Root metabolites of in vitro grey poplar (Populus × canescens) microcuttings grown with lead nitrate versus control medium

Grey poplar microcuttings were grown for six weeks on Murashige and Skoog agar topped with a thin layer of fungal growth medium. The test plates contained 0.75 mM lead nitrate, and control plates received the same amount of nitrogen as ammonium nitrate. None of these plants was inoculated with the ectomycorrhizal fungus Paxillus involutus. Whole root systems were extracted in methanol, silylated and profiled by gas chromatography–mass spectrometry. Much of the lead probably precipitates with the phosphate and sulfate in the medium, so the plants experience mild, chronic stress rather than acute toxicity.

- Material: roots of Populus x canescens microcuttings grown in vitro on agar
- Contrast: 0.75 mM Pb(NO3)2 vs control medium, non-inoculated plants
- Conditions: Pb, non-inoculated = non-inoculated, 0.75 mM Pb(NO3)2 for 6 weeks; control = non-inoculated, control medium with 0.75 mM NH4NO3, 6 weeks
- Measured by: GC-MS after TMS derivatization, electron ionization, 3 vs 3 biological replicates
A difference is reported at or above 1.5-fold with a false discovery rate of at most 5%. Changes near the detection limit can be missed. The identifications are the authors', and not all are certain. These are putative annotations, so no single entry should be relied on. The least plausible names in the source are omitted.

Of 32 compounds compared, none was higher and 1 lower in “Pb, non-inoculated” than in “control”.

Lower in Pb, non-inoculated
- Linolenic acid	3.4×, 3/3 agree

Linolenic acid, a free C18:3 fatty acid, was lower in lead-exposed roots. Lead-exposed roots from plants inoculated with the fungus showed a similar shift, which suggests the change comes from lead rather than from chance variation. Values were normalized to the total ion signal of each sample, so they are relative measures, not absolute amounts.